# Metabolites detected in feces of children with sepsis and healthy children (negative-mode LC-MS)

Stool samples from children with sepsis and from age-matched healthy children were extracted with methanol–water and profiled by untargeted reversed-phase liquid chromatography–mass spectrometry in negative ion mode. Feces contain a mix of diet-derived compounds, host secretions and products of the gut microbiota, so the detected molecules reflect both the child and the bacteria living in the colon. This page lists the compounds annotated across all samples together.

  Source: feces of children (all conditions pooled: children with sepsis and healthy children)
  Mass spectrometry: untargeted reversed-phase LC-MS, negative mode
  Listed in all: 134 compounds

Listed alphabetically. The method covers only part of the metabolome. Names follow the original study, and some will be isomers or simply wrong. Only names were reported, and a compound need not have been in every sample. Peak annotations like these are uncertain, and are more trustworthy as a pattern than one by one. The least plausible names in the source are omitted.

  1-Methylguanine
  1-Methyluric acid
  1-Methylxanthine
  13-HODE
  2-Hydroxyglutaric acid
  2-Hydroxyisocaproic acid
  2-Hydroxyphenylacetic acid
  3,4-Dihydroxyphenylacetic acid
  3-Hydroxy-3-methylglutaric acid
  3-Hydroxyanthranilic acid
  3-Hydroxybenzoic acid
  3-Hydroxybutyric acid
  3-Methyl-2-oxovaleric acid
  4-Hydroxybenzoic acid
  4-Hydroxyphenylacetic acid
  4-Hydroxyphenyllactic acid
  5-Acetamidovaleric acid
  5-Acetylamino-6-formylamino-3-methyluracil
  9,10-DiHOME
  9-HODE
  Acetylglycine
  Adenine
  Ala-Glu
  Ala-Ile
  Ala-Thr
  Anthranilic acid
  Arg-Ile
  Arg-Pro
  Asn-Ile
  Asn-Leu
  Asn-Phe
  Asn-Trp
  Asp-Ile
  Asp-Lys
  Asp-Phe
  Asp-Pro
  Asp-Trp
  Aspartic acid
  Azelaic acid
  Caffeic acid
  Catechin
  Catechol sulfate
  Chlorogenic acid
  Citramalic acid
  Citric acid
  Deoxycholic acid
  Deoxyguanosine
  Deoxyuridine
  Dihydrocaffeic acid
  Dihydroorotic acid
  Dodecanedioic acid
  Enterodiol
  Enterolactone
  Ferulic acid
  gamma-Glu-Leu
  gamma-Glu-Val
  Gluconic acid
  Glutamine
  Glyceric acid
  Glycodeoxycholic acid
  Hyp-Ala
  Hyp-Ile
  Hyp-Leu
  Ile-Gln
  Ile-Glu
  Ile-Hyp
  Ile-Val
  Indole-3-acetic acid
  Indole-3-carboxylic acid
  Indolelactic acid
  Indoxyl sulfate
  Isocitric acid
  Isovalerylglycine
  Leu-Ala
  Leu-Asp
  Leu-Glu
  Leu-Hyp
  Leu-Ile
  Leu-Tyr
  LPC 16:0
  LPE 18:0
  LPE 18:2
  Malic acid
  Malonic acid
  Muramic acid
  myo-Inositol
  N-Acetylalanine
  N-Acetylarginine
  N-Acetylaspartic acid
  N-Acetylglutamic acid
  N-Acetylleucine
  N-Acetylmuramic acid
  N-Acetylneuraminic acid
  N-Acetylphenylalanine
  N-Acetylproline
  N-Acetyltryptophan
  N-Acetyltyrosine
  N-Acetylvaline
  N2-Acetylornithine
  Orotic acid
  p-Cresol sulfate
  Pantothenic acid
  Phenol sulfate
  Phenylacetylglutamine
  Pro-Gln
  Pro-Hyp
  Pro-Lys
  Pro-Pro
  Rhamnose
  Ribitol
  Riboflavin
  Sebacic acid
  Serine
  Sorbitol
  Suberic acid
  Succinic acid
  Tetradecanedioic acid
  Thr-Glu
  Thr-Tyr
  Thr-Val
  Trp-Asp
  Trp-Leu
  Trp-Thr
  Tyr-Gly
  Tyr-Ile
  Uric acid
  Uridine
  Val-Arg
  Val-Asp
  Val-Gly
  Val-Trp
  Val-Tyr
  Vanillic acid
  Xanthosine

Many of the names are products of gut bacteria: the secondary bile acid deoxycholic acid, indole derivatives from tryptophan such as indole-3-acetic acid and indolelactic acid, and the lignan-derived enterolactone and enterodiol. Plant phenolics such as chlorogenic, caffeic and ferulic acid and catechin point to dietary input, and a large number of short dipeptides are also present. Annotations come from database matching in an untargeted survey, so individual names, particularly among isomeric dipeptides, are tentative.